# Early leaf metabolite response of the Arabidopsis med25 mutant to Pseudomonas syringae, 24 h after infiltration

MED25 is a tail subunit of the Mediator co-regulator that binds the jasmonate-responsive transcription factor MYC2 and other regulators. Leaves of 5-week-old med25 T-DNA mutant plants in the Col-0 background were infiltrated with Pseudomonas syringae pv. tomato DC3000 or with MgCl2 buffer, and harvested one day later for positive-mode reverse-phase LC-MS.

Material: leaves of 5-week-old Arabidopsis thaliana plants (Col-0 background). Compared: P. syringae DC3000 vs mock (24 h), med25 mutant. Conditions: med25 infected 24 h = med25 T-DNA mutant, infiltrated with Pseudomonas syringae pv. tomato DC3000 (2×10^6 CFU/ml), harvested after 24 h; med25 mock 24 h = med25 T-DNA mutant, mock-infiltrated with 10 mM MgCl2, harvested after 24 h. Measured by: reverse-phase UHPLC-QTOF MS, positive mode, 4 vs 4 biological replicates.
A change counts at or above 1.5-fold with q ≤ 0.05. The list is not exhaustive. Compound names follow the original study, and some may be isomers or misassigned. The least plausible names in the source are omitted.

Of 44 compounds compared, 12 were higher and 2 lower in “med25 infected 24 h” than in “med25 mock 24 h”.

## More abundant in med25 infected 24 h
compound	fold_change	consistent_replicates
Methionine	4.6-fold	4/4
Pipecolic acid	2.4-fold	4/4
Jasmonoylisoleucine	2.4-fold	4/4
Phenylalanine	2.3-fold	4/4
LPE 16:0	2.2-fold	4/4
Tryptophan	2.2-fold	4/4
LPC 18:1	2-fold	4/4
LPC 16:0	1.9-fold	4/4
LPE 18:2	1.8-fold	4/4
Arginine	1.8-fold	4/4
Leucine	1.8-fold	4/4
Isoleucine	1.5-fold	4/4

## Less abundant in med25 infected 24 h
name	fold_change	consistent_replicates
Xanthine	1.9-fold	4/4
Adenosine	1.7-fold	4/4

Methionine shows the largest rise, 4.6-fold, followed by pipecolic acid and jasmonoyl-isoleucine, each about 2.4-fold. Several aromatic and branched-chain amino acids and lysophospholipids also increase. Xanthine and adenosine are lower in infected leaves.